== Streptococcus pneumoniae blood isolate 4496 (serotype 1): cellular metabolites in galactose versus glucose medium, HILIC LC-MS ==

A serotype 1 pneumococcal blood isolate was grown to mid-exponential phase in RPMI defined medium supplemented with 0.5% galactose or 0.5% glucose. Washed cell pellets were extracted and polar metabolites were measured by targeted HILIC LC-MS in negative ion mode. Galactose reaches glycolysis through the Leloir pathway, by way of glucose 1-phosphate and glucose 6-phosphate, or through the tagatose 6-phosphate pathway.

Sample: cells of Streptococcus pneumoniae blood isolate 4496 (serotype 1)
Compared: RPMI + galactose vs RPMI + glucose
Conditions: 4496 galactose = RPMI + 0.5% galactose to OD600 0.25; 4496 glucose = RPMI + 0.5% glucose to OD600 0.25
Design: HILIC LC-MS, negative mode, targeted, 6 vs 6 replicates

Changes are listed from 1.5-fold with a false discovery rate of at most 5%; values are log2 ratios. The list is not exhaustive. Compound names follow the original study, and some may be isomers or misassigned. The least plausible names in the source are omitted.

Of 64 compounds compared, 2 were higher and 1 lower in “4496 galactose” than in “4496 glucose”.

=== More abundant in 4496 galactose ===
Glucose 6-phosphate: +3.9, q=0.01
3-Phosphoglyceric acid: +2.8, q=0.0005

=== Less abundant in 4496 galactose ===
Xanthine: -2.3, q=0.02

The largest rise in galactose-grown cells is in glucose 6-phosphate. Isomeric hexose phosphates such as galactose 6-phosphate and glucose 1-phosphate have the same mass and can be hard to separate, so this signal may include them. 3-Phosphoglycerate is also higher, and xanthine is lower.